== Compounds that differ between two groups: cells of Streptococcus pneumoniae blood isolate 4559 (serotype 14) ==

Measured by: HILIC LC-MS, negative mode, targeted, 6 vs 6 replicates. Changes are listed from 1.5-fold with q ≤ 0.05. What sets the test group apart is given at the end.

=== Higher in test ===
name	fold	same_direction_in
Glucose 6-phosphate	42-fold	6/6
3-Phosphoglyceric acid	9.1-fold	6/6
Phosphoenolpyruvic acid	5.9-fold	6/6
Acetyl-CoA	1.9-fold	6/6
ATP	1.6-fold	6/6

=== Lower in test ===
name	fold	same_direction_in
AMP	16-fold	6/6
Inosine	7.3-fold	6/6
UDP	3.8-fold	6/6
ADP	3.3-fold	6/6
Xanthine	3-fold	6/6
Glutamine	2.8-fold	6/6
Glutamic acid	2.1-fold	6/6
Orotidine	2-fold	6/6
UDP-N-acetylglucosamine	1.9-fold	6/6
Homoserine	1.7-fold	6/6

The two groups: RPMI + galactose vs RPMI + glucose. A serotype 14 pneumococcal blood isolate was cultured in RPMI containing either 0.5% galactose or 0.5% glucose and harvested at the same optical density (OD600 0.25). Galactose is taken up from host glycans and metabolized via the Leloir and tagatose-6-phosphate pathways. Its sugar phosphates therefore differ from those formed from glucose. Polar metabolites were measured by targeted HILIC LC-MS in negative ion mode.

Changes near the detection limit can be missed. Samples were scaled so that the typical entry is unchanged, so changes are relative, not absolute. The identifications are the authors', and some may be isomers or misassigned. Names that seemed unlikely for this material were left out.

Phosphorylated glycolytic intermediates are higher on galactose, and AMP, ADP and inosine are lower. The hexose phosphate called glucose 6-phosphate shares its mass with galactose phosphates formed during galactose catabolism, so part of its large rise may come from those isomers. Glutamine and glutamic acid are also lower on galactose.